Tryptophan-pathway metabolites in feces of untreated mice

Feces were collected from untreated control mice and measured with a targeted panel of metabolites from the tryptophan pathway. Tryptophan, an essential dietary amino acid, is converted by the host along the kynurenine route, which leads toward kynurenic acid, xanthurenic acid and NAD precursors, and along the serotonin route. Gut bacteria turn it into indoles such as indole-3-propionic acid, indolelactic acid and indole-3-carboxaldehyde. Feces therefore hold a mixture of diet-derived, host-derived and microbial products.

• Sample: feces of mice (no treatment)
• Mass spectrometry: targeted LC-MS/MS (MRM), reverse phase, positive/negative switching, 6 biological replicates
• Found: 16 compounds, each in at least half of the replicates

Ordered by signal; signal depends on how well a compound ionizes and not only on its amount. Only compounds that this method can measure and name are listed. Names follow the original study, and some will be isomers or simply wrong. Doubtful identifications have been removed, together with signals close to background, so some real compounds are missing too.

• Nicotinic acid
• Tryptophan
• Indoxyl sulfate
• Serotonin
• 5-Hydroxyindoleacetic acid
• Xanthurenic acid
• Indolelactic acid
• Indole-3-carboxaldehyde
• Kynurenic acid
• Indole-3-propionic acid
• 3-Hydroxyanthranilic acid | seen in 3 of 6
• Anthranilic acid
• Indole-3-acetamide
• Tryptamine
• Kynurenine
• Indoleacrylic acid

Nicotinic acid, tryptophan and indoxyl sulfate lead the panel, well ahead of serotonin and the kynurenine-route products. Several bacterial indoles are detected, including indolelactic acid, indole-3-carboxaldehyde and indole-3-propionic acid. Signal intensity in this kind of targeted assay also depends on each compound's response, so the ranking between different compounds is only approximate.